TG 20:3_30:1

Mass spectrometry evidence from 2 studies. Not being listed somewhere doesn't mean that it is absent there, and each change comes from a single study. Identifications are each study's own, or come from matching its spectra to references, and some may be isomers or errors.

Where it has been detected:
  breast cancer cell lines (Homo sapiens); 1 study
  EO771 cells (Mus musculus); 1 study

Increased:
  mouse EO771 breast cancer cells | palmitoleic acid (5 µM, 2 days) vs DMSO | 8.6× (n=3)